## Metabolite changes in Changsha stinky tofu brine after 45 days of fermentation, negative-ion LC-MS

Changsha stinky tofu brine is made by fermenting bamboo shoots, cabbage, shiitake and soybean products for weeks. During this time, bacteria turn tyrosine, phenylalanine and tryptophan into phenol, p-cresol, indole and 3-methylindole. This comparison sets brine at 45 days against the freshly prepared brine.

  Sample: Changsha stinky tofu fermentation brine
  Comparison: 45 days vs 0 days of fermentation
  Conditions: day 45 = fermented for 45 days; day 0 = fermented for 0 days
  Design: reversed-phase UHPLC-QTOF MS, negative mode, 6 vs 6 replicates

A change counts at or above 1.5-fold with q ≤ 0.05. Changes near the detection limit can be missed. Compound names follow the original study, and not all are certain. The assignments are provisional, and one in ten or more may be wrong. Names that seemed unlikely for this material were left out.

Of 54 compounds tested, 22 were higher and 20 lower in “day 45” than in “day 0”.

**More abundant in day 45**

| molecule | fold | same direction in | q |
| --- | --- | --- | --- |
| Oleic acid | 73-fold | 6/6 | 5e-15 |
| 10-Hydroxystearic acid | 56-fold | 6/6 | 6e-17 |
| Indole-3-acetic acid | 40-fold | 6/6 | 1e-15 |
| Caproic acid | 35-fold | 6/6 | 7e-10 |
| Leu-Ile | 29-fold | 6/6 | 3e-12 |
| 9,10,13-Trihydroxystearic acid | 20-fold | 6/6 | 2e-13 |
| Benzoic acid | 20-fold | 6/6 | 7e-15 |
| Myristic acid | 15-fold | 6/6 | 3e-11 |
| Indole-3-carboxylic acid | 15-fold | 6/6 | 3e-10 |
| FA 18:2 | 14-fold | 6/6 | 7e-14 |
| Val-Leu | 12-fold | 6/6 | 1e-08 |
| Indole-3-carboxaldehyde | 9.6-fold | 6/6 | 1e-11 |
| 3-Hydroxybutyric acid | 8.1-fold | 6/6 | 1e-14 |
| Indolelactic acid | 7.8-fold | 6/6 | 3e-15 |
| Palmitic acid | 6.2-fold | 6/6 | 9e-12 |
| 9,10-DiHOME | 5.6-fold | 6/6 | 5e-15 |
| Glutaric acid | 5-fold | 6/6 | 4e-13 |
| 4-Hydroxybenzoic acid | 4.7-fold | 6/6 | 6e-13 |
| 2-Isopropylmalic acid | 4.3-fold | 6/6 | 3e-13 |
| N-Acetylglutamic acid | 3.8-fold | 6/6 | 1e-12 |
| Inosine | 2.7-fold | 6/6 | 8e-11 |
| Xanthine | 1.7-fold | 6/6 | 5e-06 |

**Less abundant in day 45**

| metabolite | fold | same direction in | q |
| --- | --- | --- | --- |
| Citric acid | 430-fold | 6/6 | 6e-17 |
| Trehalose | 310-fold | 6/6 | 9e-14 |
| Daidzin | 120-fold | 6/6 | 5e-13 |
| cis-Aconitic acid | 54-fold | 6/6 | 2e-16 |
| Pyroglutamic acid | 26-fold | 6/6 | 9e-15 |
| Tryptophan | 19-fold | 6/6 | 5e-15 |
| LPC 16:0 | 13-fold | 6/6 | 3e-10 |
| LPE 16:0 | 10-fold | 6/6 | 4e-08 |
| LPE 18:2 | 10-fold | 6/6 | 2e-12 |
| LPC 18:1 | 9-fold | 6/6 | 4e-07 |
| LPC 18:2 | 8.9-fold | 6/6 | 3e-13 |
| LPC 18:3 | 4.8-fold | 6/6 | 4e-13 |
| Phenylalanine | 4.3-fold | 6/6 | 7e-14 |
| GMP | 4.2-fold | 6/6 | 1e-09 |
| Tyrosine | 4.1-fold | 6/6 | 2e-10 |
| 4-Hydroxycinnamic acid | 3.6-fold | 6/6 | 8e-08 |
| LPE 18:3 | 2.7-fold | 6/6 | 3e-06 |
| Malonic acid | 2.3-fold | 6/6 | 2e-05 |
| Succinic acid | 2.3-fold | 6/6 | 7e-09 |
| Uridine | 1.6-fold | 6/6 | 3e-05 |

Free and hydroxylated fatty acids (oleic, 10-hydroxystearic, myristic) and small peptides such as Leu-Ile and Val-Leu are much higher at day 45, suggesting lipolysis and proteolysis. Indole-3-acetic and indole-3-carboxylic acid rise while tryptophan falls about 19-fold. Citric acid, trehalose and daidzin are among the most depleted compounds.